Soluble metabolites in developing grains of indica rice cultivar 9311 at 7 days after flowering

Developing grains were harvested from field-grown plants of the indica rice (Oryza sativa) cultivar 9311 seven days after flowering, early in grain filling. They were freeze-dried and ground, and the polar extracts were derivatized and profiled by gas chromatography–mass spectrometry. This panel covers identified sugars, sugar alcohols, amino acids, organic acids, nucleobases and phosphate.

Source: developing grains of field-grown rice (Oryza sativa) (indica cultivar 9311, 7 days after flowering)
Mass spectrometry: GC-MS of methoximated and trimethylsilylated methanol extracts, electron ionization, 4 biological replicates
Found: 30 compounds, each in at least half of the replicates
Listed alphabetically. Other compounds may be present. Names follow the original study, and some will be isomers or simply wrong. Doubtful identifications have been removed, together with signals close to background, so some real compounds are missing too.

Adenine
Alanine
Arginine
Benzoic acid
beta-Alanine
Dehydroascorbic acid
Fructose
Fumaric acid
Galactinol
Galactose
Glucose
Glyceric acid
Glycerol
Glycine
Glycolic acid
Histidine
Homoserine
Maltose
myo-Inositol
Ornithine
Phosphate
Putrescine
Pyroglutamic acid
Ribulose 5-phosphate
Stearic acid
Threonic acid
Threonine
Trehalose
Uracil
Urea

The list includes soluble sugars (glucose, fructose, maltose, trehalose), galactinol, which is the galactosyl donor for raffinose-family oligosaccharides, and a range of free amino acids including the polyamine precursor ornithine and putrescine itself. The rows are not ranked, so their order says nothing about relative amounts.